Polar metabolites in human feces from cirrhosis patients with overt hepatic encephalopathy and from healthy stool donors

Stool was collected from adults with cirrhosis treated for an active episode of overt hepatic encephalopathy, before and after a protocol of polyethylene glycol bowel lavage followed by three daily colonic infusions of washed microbiota from healthy donors, and from the donors themselves. All sampled patients responded to treatment, and all patients also received standard care with lactulose and rifaximin. Polar metabolites were extracted from the stool and profiled by untargeted hydrophilic-interaction LC-MS in positive ion mode.

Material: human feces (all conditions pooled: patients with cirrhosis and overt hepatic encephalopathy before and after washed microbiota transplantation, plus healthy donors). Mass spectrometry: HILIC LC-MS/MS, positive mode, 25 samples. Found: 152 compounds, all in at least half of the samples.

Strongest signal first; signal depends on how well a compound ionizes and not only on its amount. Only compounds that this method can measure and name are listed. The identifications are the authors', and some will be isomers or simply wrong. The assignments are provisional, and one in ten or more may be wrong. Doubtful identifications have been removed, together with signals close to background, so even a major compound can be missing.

2-Piperidone
PC 18:1_18:1
Ile-Val
N-Acetylcadaverine
12-Ketolithocholic acid
Creatinine
N-Acetylhistamine
Choline
N1,N8-Diacetylspermidine
5-Aminopentanoic acid
Phenylalanine
Adenosine
LPC 16:0
Carnitine
Thiamine
Phe-Val
LPC 18:0
Adenine
Leu-Met
Nicotinic acid
Deoxyadenosine
CAR 16:0
Histamine
Arginine
GABA
CAR 18:1
CAR 18:0
Ile-Pro
Pipecolic acid
Alanine
Methionine
Citrulline
Glu-Ser
Urocanic acid
Lysine
N-Acetylarginine
Pro-Pro
Cholest-4-en-3-one
Tyrosine
Creatine
Phe-Pro
Deoxyinosine
Stachydrine
Riboflavin
His-Leu
Arg-Pro
Lys-Pro
LPE 18:1
Guanine
CAR 18:2
Pyridoxine
N-Carbamoylputrescine
Lys-Ala
4-Guanidinobutanoic acid
Hyocholic acid
Arg-Leu
Ile-Ala
SPB 18:0;O2
Val-Ala
Glycodeoxycholic acid
Inosine
N6,N6-Dimethyllysine
Leu-Glu
LPC 18:2
N6-Acetyllysine
Arg-Ala
Gly-Arg
Val-Pro
Bilirubin
Phe-Ala
Tryptophan
1-Methylguanine
1-Methylxanthine
CAR 10:0
Pro-Glu
Pro-Val
CAR 14:0
Tryptamine
Val-Tyr
Arg-Val
Tyramine
Methionine sulfoxide
Pro-Hyp
4-Hydroxyproline
Guanidoacetic acid
Lys-Gln
Ornithine
Trigonelline
Glutarylcarnitine
Aspartic acid
Phe-Thr
Pro-Lys
1-Methylhistamine
Ile-Asn
Lactulose
3-Methylhistidine
N1-Methyl-2-pyridone-5-carboxamide
Pro-Asn
N6-Methyllysine
Ala-Phe
Glu-Arg
Pro-Asp
Leu-Thr
His-Pro
Fructose
Cytidine
Gly-Lys
Glycocholic acid
Maltose
Thr-Arg
Lys-Thr
N-Acetylputrescine
CAR 2:0
Glutamine
Imidazoleacetic acid
Guanosine
LPE 18:0
Met-Pro
DG 18:2_18:2
Lys-Tyr
Ile-Phe
Palmitamide
LPC 16:1
Arg-Phe
Phe-Gly
2-Aminoadipic acid
Glu-Glu
Pro-Phe
LPC 20:4
Gly-Glu
Thr-Thr
Phenylacetic acid
Pro-Ser
Lys-Leu
Lys-Phe
CAR 12:0
CAR 3:0
Asn-Ala
Thr-Ala
PE 16:0_20:4
Threonine
Arg-Ser
His-Lys
CAR 5:0
SM 34:1;O2
His-Phe
Biotin
Taurocholic acid
5-Hydroxylysine
Xanthurenic acid
3-Hydroxyisovalerylcarnitine
3-Ureidopropionic acid

Products of bacterial lysine and cadaverine breakdown lead the list, with 2-piperidone, N-acetylcadaverine and 5-aminopentanoic acid all near the top, alongside the secondary bile acid 12-ketolithocholic acid and many short peptides from protein digestion. Lactulose also appears, as expected in patients taking it as treatment. The material pools patients before and after the procedure with healthy donors, so it describes stool in general rather than any one state. The 25 samples come from only 15 people, because each patient was sampled twice.